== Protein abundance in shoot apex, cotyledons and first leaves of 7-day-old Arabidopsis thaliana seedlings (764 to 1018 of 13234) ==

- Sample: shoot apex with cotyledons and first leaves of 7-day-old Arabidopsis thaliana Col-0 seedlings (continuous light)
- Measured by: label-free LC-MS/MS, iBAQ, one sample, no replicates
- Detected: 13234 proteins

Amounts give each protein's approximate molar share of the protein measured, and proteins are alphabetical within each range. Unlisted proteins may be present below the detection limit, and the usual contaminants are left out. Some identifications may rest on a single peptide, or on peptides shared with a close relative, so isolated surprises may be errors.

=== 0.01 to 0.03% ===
- Acetate/butyrate--CoA ligase AAE7, peroxisomal (AAE7)
- ABC transporter E family member 2 (ABCE2)
- Acetyl-CoA acetyltransferase 2 (ACCT2)
- ATP-citrate synthase alpha chain protein 3 (ACLA-3)
- Aconitate hydratase 1 (ACO1)
- ACT domain-containing protein ACR12 (ACR12)
- Adenosine kinase 2 (ADK2)
- Non-classical arabinogalactan protein 31 (AGP31)
- Alanine aminotransferase 1, mitochondrial (ALAAT1)
- Alanine--tRNA ligase (ALATS)
- Aminoaldehyde dehydrogenase ALDH10A8, chloroplastic (ALDH10A8)
- Aldehyde dehydrogenase family 3 member F1 (ALDH3F1)
- Alpha-amylase 3, chloroplastic (AMY3)
- ATP sulfurylase 2 (APS2)
- ATP sulfurylase 4, chloroplastic (APS4)
- Aspartate aminotransferase, cytoplasmic isozyme 1 (ASP2)
- RNA-binding (RRM/RBD/RNP motifs) family protein (At1g01080)
- AT1G03230
- Aldo/keto reducatase family protein (At1g04420)
- Leucine--tRNA ligase, cytoplasmic (At1g09620)
- NAD(P)-linked oxidoreductase superfamily protein (At1g14345)
- Translation initiation factor IF-2, chloroplastic (At1g17220)
- GDSL esterase/lipase At1g29660 (At1g29660)
- Inner membrane localized protein (At1g42960)
- AT1G51400
- (thale cress) hypothetical protein (At1g52510)
- (thale cress) hypothetical protein (At1g56580)
- Probable aldo-keto reductase 4 (At1g60710)
- Probable phosphoglucomutase, cytoplasmic 2 (At1g70730)
- Isoflavone reductase homolog P3 (At1g75280)
- Pectinesterase, putative (At1g76160)
- Eukaryotic translation initiation factor 4C (At2g04520)
- Methylthioribose-1-phosphate isomerase (At2g05830)
- NADH dehydrogenase [ubiquinone] 1 alpha subcomplex subunit 9, mitochondrial (At2g20360)
- H/ACA ribonucleoprotein complex subunit 3-like protein (At2g20490)
- NAD(P)-linked oxidoreductase superfamily protein (At2g21250)
- 3-hydroxyacyl-[acyl-carrier-protein] dehydratase (At2g22230)
- Uncharacterized protein At2g27730, mitochondrial (At2g27730)
- Pathogenesis-related thaumatin superfamily protein (At2g28790)
- Histone H1.2 (At2g30620)
- Uncharacterized protein At2g34460, chloroplastic (At2g34460)
- Putative chloroplast RNA binding protein (At2g35410)
- Nucleic acid-binding, OB-fold-like protein (At2g40660)
- Expressed protein (At2g44640)
- 3-phosphoshikimate 1-carboxyvinyltransferase, chloroplastic (At2g45300)
- Lysine--tRNA ligase, cytoplasmic (At3g11710)
- Dihydrolipoyllysine-residue acetyltransferase component 2 of pyruvate dehydrogenase complex, mitochondrial (At3g13930)
- Probable protein phosphatase 2C 39 (At3g15260)
- TRAF-like family protein (At3g20370)
- Dienelactone hydrolase domain-containing protein (At3g23600)
- Glutathione reductase, cytosolic (At3g24170)
- AT3G44100
- Nascent polypeptide-associated complex subunit alpha-like protein 2 (At3g49470)
- 2-oxoglutarate dehydrogenase, E1 subunit-like protein (At3g55410)
- Phenylalanine--tRNA ligase, chloroplastic/mitochondrial (At3g58140)
- Rhodanese/Cell cycle control phosphatase superfamily protein (At3g59780)
- Plant/protein (At3g61870)
- NADH dehydrogenase [ubiquinone] flavoprotein 2, mitochondrial (At4g02580)
- Uncharacterized oxidoreductase At4g09670 (At4g09670)
- Translation initiation factor IF-1, chloroplastic (At4g11175)
- Uncharacterized protein At4g13200, chloroplastic (At4g13200)
- AT4G16450
- Large ribosomal subunit protein bL19cz (At4g17560)
- NAD(P)-binding Rossmann-fold superfamily protein (At4g18810)
- Putative cytochrome P450 protein (At4g22690)
- Uncharacterized protein At4g28440 (At4g28440)
- Thioredoxin-like 2-2, chloroplastic (At4g29670)
- Coatomer subunit beta-1 (At4g31480)
- Coatomer subunit gamma (At4g34450)
- AT5G03880
- Coatomer subunit delta (At5g05010)
- Succinate--CoA ligase [ADP-forming] subunit alpha-1, mitochondrial (At5g08300)
- Argininosuccinate lyase, chloroplastic (At5g10920)
- Beta-D-glucan exohydrolase-like protein (At5g20950)
- Stress-response A/B barrel domain-containing protein At5g22580 (At5g22580)
- AT5G37360
- Glucan endo-1,3-beta-glucosidase 10 (At5g42100)
- Dihydrolipoyllysine-residue succinyltransferase component of 2-oxoglutarate dehydrogenase complex 1, mitochondrial (At5g55070)
- AT5G62350
- Phosphoglycerate mutase-like protein 1 (At5g64460)
- ATOZI1
- Beta-amylase 3, chloroplastic (BAM3)
- Biotin carboxyl carrier protein of acetyl-CoA carboxylase 1, chloroplastic (BCCP1)
- Signal recognition particle 43 kDa protein, chloroplastic (CAO)
- NADH-cytochrome b5 reductase-like protein (CBR2)
- Protein COFACTOR ASSEMBLY OF COMPLEX C SUBUNIT B CCB1, chloroplastic (CCB1)
- T-complex protein 1 subunit alpha (CCT1)
- T-complex protein 1 subunit epsilon (CCT5)
- T-complex protein 1 subunit zeta 2 (CCT6B)
- T-complex protein 1 subunit theta (CCT8)
- Probable pectin methylesterase CGR2 (CGR2)
- Cystathionine gamma-synthase 1, chloroplastic (CGS1)
- Magnesium-chelatase subunit ChlH, chloroplastic (CHLH)
- Clathrin light chain 2 (CLC2)
- Chaperone protein ClpB3, chloroplastic (CLPB3)
- ATP-dependent Clp protease proteolytic subunit 4, chloroplastic (CLPP4)
- ATP-dependent Clp protease proteolytic subunit 6, chloroplastic (CLPP6)
- ATP-dependent Clp protease proteolytic subunit-related protein 3, chloroplastic (CLPR3)
- ATP-dependent Clp protease proteolytic subunit-related protein 4, chloroplastic (CLPR4)
- Cytochrome c oxidase subunit 6b-1 (COX6B-1)
- Cold shock protein 2 (CSP2)
- Probable cytosolic oligopeptidase A (CYOP)
- Peptidyl-prolyl cis-trans isomerase CYP19-3 (CYP19-3)
- Peptidyl-prolyl cis-trans isomerase CYP37, chloroplastic (CYP37)
- Mannose-1-phosphate guanylyltransferase 1 (CYT1)
- 4-hydroxy-tetrahydrodipicolinate reductase 1, chloroplastic (DAPB1)
- Diacylglycerol O-acyltransferase 3 (DGAT3)
- Dicarboxylate transporter 1, chloroplastic (DIT1)
- Protein DJ-1 homolog A (DJ1A)
- Divinyl chlorophyllide a 8-vinyl-reductase, chloroplastic (DVR)
- Chorismate synthase, chloroplastic (EMB1144)
- NADH dehydrogenase [ubiquinone] iron-sulfur protein 1, mitochondrial (EMB1467)
- emb2734
- Early nodulin-like protein 15 (ENODL15)
- Early nodulin-like protein 19 (ENODL19)
- Fructose-bisphosphate aldolase 3, chloroplastic (FBA3)
- Formate dehydrogenase, chloroplastic/mitochondrial (FDH1)
- Ferritin-3, chloroplastic (FER3)
- Ferritin-4, chloroplastic (FER4)
- Peptidyl-prolyl cis-trans isomerase FKBP13, chloroplastic (FKBP13)
- Peptidyl-prolyl cis-trans isomerase FKBP15-1 (FKBP15-1)
- Fasciclin-like arabinogalactan protein 1 (FLA1)
- Fasciclin-like arabinogalactan protein 13 (FLA13)
- Fasciclin-like arabinogalactan protein 7 (FLA7)
- Cell division protein FtsZ homolog 2-2, chloroplastic (FTSZ2-2)
- Gamma carbonic anhydrase 3, mitochondrial (GAMMACA3)
- Gamma carbonic anhydrase-like 1, mitochondrial (GAMMACAL1)
- Glutamyl-tRNA(Gln) amidotransferase subunit A, chloroplastic/mitochondrial (GATA)
- Guanosine nucleotide diphosphate dissociation inhibitor 2 (GDI2)
- Probable glutamyl endopeptidase, chloroplastic (GEP)
- Gamma-glutamyl peptidase 1 (GGP1)
- Glutamate synthase 1 [NADH], chloroplastic (GLT1)
- Glutamyl-tRNA reductase-binding protein, chloroplastic (GLUTRBP)
- Hydroxyacylglutathione hydrolase cytoplasmic (GLX2-2)
- Glyoxylate/succinic semialdehyde reductase 2, chloroplastic (GLYR2)
- Guanosine deaminase (GSDA)
- Probable 2-oxoacid dependent dioxygenase (GSL-OH)
- Glutathione S-transferase F8, chloroplastic (GSTF8)
- Glutathione S-transferase U5 (GSTU5)
- Alpha-glucan water dikinase 1, chloroplastic (GWD1)
- Fe-S cluster assembly factor HCF101, chloroplastic (HCF101)
- Protein HHL1, chloroplastic (HHL1)
- Adenylylsulfatase HINT1 (HINT1)
- Heat shock 70 kDa protein 9, mitochondrial (HSP70-9)
- Hexokinase-1 (HXK1)
- Isocitrate dehydrogenase [NAD] catalytic subunit 5, mitochondrial (IDH5)
- Indole glucosinolate O-methyltransferase 4 (IGMT4)
- Importin subunit alpha-1 (IMPA1)
- 2-C-methyl-D-erythritol 2,4-cyclodiphosphate synthase, chloroplastic (ISPF)
- Jacalin-related lectin 22 (JAL22)
- Jacalin-related lectin 35 (JAL35)
- Leucine aminopeptidase 2, chloroplastic (LAP2)
- Light-harvesting complex-like protein 3 isotype 2, chloroplastic (LIL3.2)
- Octanoyltransferase LIP2, mitochondrial (LIP2)
- Protein disulfide-isomerase LQY1, chloroplastic (LQY1)
- Non-specific lipid-transfer protein 1 (LTP1)
- Non-specific lipid transfer protein GPI-anchored 6 (LTPG6)
- MLP-like protein 28 (MLP28)
- 5-methyltetrahydropteroyltriglutamate--homocysteine methyltransferase 2 (MS2)
- Methylenetetrahydrofolate reductase (NADH) 2 (MTHFR2)
- NADP-dependent malic enzyme 2 (NADP-ME2)
- Acetylglutamate kinase, chloroplastic (NAGK)
- Nucleosome assembly protein 1;2 (NAP1;2)
- NAD(P)H-quinone oxidoreductase subunit H, chloroplastic (ndhH)
- NAD(P)H-quinone oxidoreductase subunit I, chloroplastic (ndhI)
- NAD(P)H-quinone oxidoreductase subunit O, chloroplastic (ndhO)
- Nitrate reductase [NADH] 2 (NIA2)
- Probable nucleolar protein 5-2 (NOP5-2)
- NOP56
- Bifunctional dTDP-4-dehydrorhamnose 3,5-epimerase/dTDP-4-dehydrorhamnose reductase (NRS/ER)
- Thiohydroximate-O-sulfate sulfur/sulfate-lyase (nitrile-forming) NSP4 (NSP4)
- Nuclear transport factor 2A (NTF2A)
- Outer envelope pore protein 24B, chloroplastic (OEP24B)
- Ornithine transcarbamylase, chloroplastic (OTC)
- Polyadenylate-binding protein 4 (PAB4)
- Polyadenylate-binding protein 8 (PAB8)
- Proteasome subunit alpha type-7-A (PAD1)
- Proteasome subunit alpha type-5-A (PAE1)
- Proteasome subunit alpha type-1-A (PAF1)
- N-(5'-phosphoribosyl)anthranilate isomerase 1, chloroplastic (PAI1)
- Bifunctional purple acid phosphatase 26 (PAP26)
- Patellin-1 (PATL1)
- Patellin-2 (PATL2)
- Proteasome subunit beta type-7-A (PBB1)
- Proteasome subunit beta type-2-B (PBD2)
- Proteasome subunit beta type-5-A (PBE1)
- Proteasome subunit beta type-4 (PBG1)
- Protein disulfide isomerase-like 1-2 (PDIL1-2)
- Protein disulfide isomerase-like 1-4 (PDIL1-4)
- Glucose-6-phosphate isomerase 1, chloroplastic (PGI1)
- Glucose-6-phosphate isomerase, cytosolic (PGIC)
- Protein POST-ILLUMINATION CHLOROPHYLL FLUORESCENCE INCREASE, chloroplastic (PIFI)
- Probable aquaporin PIP2-4 (PIP2-4)
- Malate dehydrogenase 1, peroxisomal (PMDH1)
- Polyribonucleotide nucleotidyltransferase 1, chloroplastic (PNP1)
- Photosynthetic NDH subunit of subcomplex B 1, chloroplastic (PNSB1)
- Soluble inorganic pyrophosphatase 2 (PPA2)
- Photosystem II 10 kDa polypeptide, chloroplastic (PSBR)
- Mitochondrial uncoupling protein 1 (PUMP1)
- Cytochrome b-c1 complex subunit 9, mitochondrial (QCR9)
- Ras-related protein RABB1c (RABB1C)
- Ras-related protein RABE1c (RABE1C)
- Ras-related protein RABH1b (RABH1B)
- Ran-binding protein 1 homolog a (RANBP1A)
- Glycine-rich RNA-binding protein 2, mitochondrial (RBG2)
- Polyadenylate-binding protein RBP45C (RBP45C)
- Protein REDUCED CHLOROPLAST COVERAGE 1 (REC1)
- Protein REDUCED CHLOROPLAST COVERAGE 2 (REC2)
- Pyruvate, phosphate dikinase regulatory protein 1, chloroplastic (RP1)
- Large ribosomal subunit protein uL13y (RPL13AB)
- Large ribosomal subunit protein bL17c (RPL17)
- Large ribosomal subunit protein uL18c (RPL18)
- Large ribosomal subunit protein eL18y (RPL18B)
- Large ribosomal subunit protein eL24y (RPL24B)
- Large ribosomal subunit protein bL32c (rpl32)
- Large ribosomal subunit protein uL18y (RPL5B)
- 26S proteasome non-ATPase regulatory subunit 2 homolog A (RPN1A)
- 26S proteasome non-ATPase regulatory subunit 1 homolog A (RPN2A)
- Large ribosomal subunit protein P2y (RPP2B)
- Small ribosomal subunit protein eS10y (RPS10B)
- Small ribosomal subunit protein bS18c (rps18)
- 26S proteasome regulatory subunit 6B homolog (RPT3)
- 26S proteasome regulatory subunit 6A homolog B (RPT5B)
- Ribosome-recycling factor, chloroplastic (RRF)
- Adenosylhomocysteinase 2 (SAHH2)
- 3'(2'),5'-bisphosphate nucleotidase 1 (SAL1)
- Subtilisin-like protease SBT1.4 (SBT1.4)
- Subtilisin-like protease SBT1.7 (SBT1.7)
- Subtilisin-like protease SBT1.8 (SBT1.8)
- Succinate dehydrogenase subunit 6, mitochondrial (SDH6)
- SEC61G2
- Protein translocase subunit SECA1, chloroplastic (SECA1)
- S-formylglutathione hydrolase (SFGH)
- Serine hydroxymethyltransferase 3, chloroplastic (SHM3)
- Monocopper oxidase-like protein SKU5 (SKU5)
- Small nuclear ribonucleoprotein SmD3b (SMD3B)
- Protein SPIRAL1 (SPR1)
- Starch synthase 1, chloroplastic/amyloplastic (SS1)
- 3-isopropylmalate dehydratase small subunit 3 (SSU3)
- Nucleoid-associated protein At2g24020, chloroplastic (STIC2)
- Asparagine--tRNA ligase, cytoplasmic 1 (SYNC1)
- Threonine--tRNA ligase, mitochondrial 1 (THRRS)
- Protein TIC 55, chloroplastic (TIC55)
- Eukaryotic translation initiation factor 3 subunit A (TIF3A1)
- Eukaryotic translation initiation factor 3 subunit B (TIF3B1)
- Eukaryotic translation initiation factor 3 subunit C (TIF3C1)
- Mitochondrial import receptor subunit TOM40-1 (TOM40-1)
- Tripeptidyl-peptidase 2 (TPP2)
- Ribonuclease TUDOR 1 (TSN1)
- Ubiquitin-activating enzyme E1 1 (UBA1)
- Cytochrome b-c1 complex subunit Rieske-1, mitochondrial (UCR1-1)
- Cytochrome b-c1 complex subunit 10, mitochondrial (UCRY)
- Ubiquitin-conjugating enzyme E2 variant 1C (UEV1C)
- ATP synthase protein YMF19 (YMF19)
- Zeta-carotene desaturase, chloroplastic/chromoplastic (ZDS1)